Fission yeast anionic metabolites after 15 minutes of nitrogen starvation compared with unstarved cells

Log-phase wild-type Schizosaccharomyces pombe in EMM2 minimal medium was filtered and resuspended in medium lacking ammonium chloride, the sole nitrogen source. Cells sampled 15 minutes later were compared with cells taken just before the shift. Ammonium is assimilated mainly through glutamate, which is made from 2-oxoglutarate, and several steps of de novo purine synthesis use nitrogen donated by glutamine or aspartate.

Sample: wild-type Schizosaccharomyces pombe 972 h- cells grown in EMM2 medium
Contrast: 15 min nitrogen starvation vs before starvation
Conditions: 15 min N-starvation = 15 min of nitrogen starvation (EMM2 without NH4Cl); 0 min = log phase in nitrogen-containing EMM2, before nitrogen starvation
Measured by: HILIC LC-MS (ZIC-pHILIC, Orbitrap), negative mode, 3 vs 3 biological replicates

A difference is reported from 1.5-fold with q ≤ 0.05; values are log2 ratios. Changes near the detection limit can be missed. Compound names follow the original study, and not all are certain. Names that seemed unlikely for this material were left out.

Of 32 compounds compared, 7 were higher and 4 lower in “15 min N-starvation” than in “0 min”.

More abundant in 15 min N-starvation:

| name | log2 ratio | consistent replicates |
| --- | --- | --- |
| 2-Oxoglutaric acid | +4.1 | 3/3 |
| Trehalose | +3.2 | 3/3 |
| Succinic acid | +2.6 | 3/3 |
| Arabitol | +1.9 | 3/3 |
| UMP | +1.8 | 3/3 |
| UDP-N-acetylglucosamine | +1.5 | 3/3 |
| Ornithine | +1.0 | 3/3 |

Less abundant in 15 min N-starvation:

| name | log2 ratio | consistent replicates |
| --- | --- | --- |
| IMP | -3.9 | 3/3 |
| 5'-Phosphoribosyl-N-formylglycinamide | -3.7 | 3/3 |
| AICAR | -2.9 | 2/2 |
| SAICAR | -2.2 | 3/3 |

2-Oxoglutarate, the carbon skeleton that takes up ammonium, rises most, followed by trehalose and succinate. Four intermediates of de novo purine synthesis fall sharply: the formylglycinamide ribonucleotide, SAICAR, AICAR and IMP. This points to a rapid shut-down of that pathway once nitrogen is withdrawn.